== Plasma oxylipins in sepsis-associated acute kidney injury by outcome and time on CRRT (Homo sapiens) ==

Adults with sepsis-associated acute kidney injury had plasma drawn when continuous veno-venous hemofiltration began and again 72 hours later. They were divided by whether they survived their intensive-care stay. A targeted mass spectrometry panel measured oxidized polyunsaturated fatty acids, including CYP450 epoxides (EETs, EpOMEs), lipoxygenase products (HETEs, HEPEs) and 6-keto-PGF1α, the stable breakdown product of prostacyclin.

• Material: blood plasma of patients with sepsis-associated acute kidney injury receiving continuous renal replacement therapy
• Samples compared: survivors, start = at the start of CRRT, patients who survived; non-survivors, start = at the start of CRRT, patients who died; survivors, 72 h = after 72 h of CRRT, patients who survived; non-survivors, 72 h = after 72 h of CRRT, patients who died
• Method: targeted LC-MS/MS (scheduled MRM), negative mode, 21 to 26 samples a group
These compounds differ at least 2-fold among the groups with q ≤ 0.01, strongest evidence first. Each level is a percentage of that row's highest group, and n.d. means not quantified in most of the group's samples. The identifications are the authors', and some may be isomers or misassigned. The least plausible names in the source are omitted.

12,13-EpOME: survivors, start = 45, non-survivors, start = 8, survivors, 72 h = 100, non-survivors, 72 h = 4; 11,12-EET: survivors, start = 89, non-survivors, start = 11, survivors, 72 h = 100, non-survivors, 72 h = 13; 6-keto-Prostaglandin F1alpha: survivors, start = 20, non-survivors, start = 100, survivors, 72 h = 7, non-survivors, 72 h = 30; 14,15-EET: survivors, start = 43, non-survivors, start = 9, survivors, 72 h = 100, non-survivors, 72 h = 12; 9,10-EpOME: survivors, start = 23, non-survivors, start = 8, survivors, 72 h = 100, non-survivors, 72 h = 8; 12-HEPE: survivors, start = 17, non-survivors, start = 31, survivors, 72 h = 31, non-survivors, 72 h = 100; EPA: survivors, start = 19, non-survivors, start = 48, survivors, 72 h = 20, non-survivors, 72 h = 100; 19,20-DiHDPA: survivors, start = 49, non-survivors, start = 47, survivors, 72 h = 39, non-survivors, 72 h = 100; 8-iso-PGF2alpha: survivors, start = 51, non-survivors, start = 100, survivors, 72 h = 39, non-survivors, 72 h = 61.

The CYP epoxygenase products 11,12-EET, 14,15-EET and both EpOMEs peak in survivors after 72 hours and stay low in non-survivors at both times. In contrast, 6-keto-PGF1α peaks in non-survivors at the start. EPA and 12-HEPE peak in non-survivors after 72 hours. Because no patients went without CRRT, changes over time cannot be credited to the therapy alone.